**Serum metabolites across control, ochratoxin A and ochratoxin A plus bacterial vesicle groups in mice, positive-ion LC-MS**

Male C57BL/6 mice were gavaged every other day for four weeks with vehicle, with the mycotoxin ochratoxin A, or with ochratoxin A plus extracellular vesicles purified from cultures of the gut bacteria Akkermansia muciniphila and Lactobacillus johnsonii. Serum was surveyed by untargeted reverse-phase LC-MS in positive ion mode.

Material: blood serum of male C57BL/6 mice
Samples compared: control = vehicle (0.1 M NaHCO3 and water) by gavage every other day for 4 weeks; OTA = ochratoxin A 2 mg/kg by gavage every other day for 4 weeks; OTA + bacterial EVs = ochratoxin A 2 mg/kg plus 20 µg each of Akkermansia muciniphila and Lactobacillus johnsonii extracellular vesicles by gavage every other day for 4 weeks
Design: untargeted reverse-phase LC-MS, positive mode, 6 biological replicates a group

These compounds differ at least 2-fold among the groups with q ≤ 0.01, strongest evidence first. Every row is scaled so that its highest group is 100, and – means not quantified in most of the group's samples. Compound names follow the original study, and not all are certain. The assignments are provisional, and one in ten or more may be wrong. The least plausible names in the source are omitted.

compound,control,OTA,OTA + bacterial EVs
N-Acetylputrescine,6,100,4
Xanthurenic acid,100,26,73
7-Ketolithocholic acid,35,100,32
Sphingosine,35,100,51
5-Hydroxyindoleacetic acid,100,47,83

N-acetylputrescine, 7-ketolithocholic acid and sphingosine peak in the ochratoxin A group and fall back toward control levels when vesicles are added. Xanthurenic acid and 5-hydroxyindoleacetic acid, a serotonin breakdown product, follow the opposite pattern, lowest with ochratoxin A alone.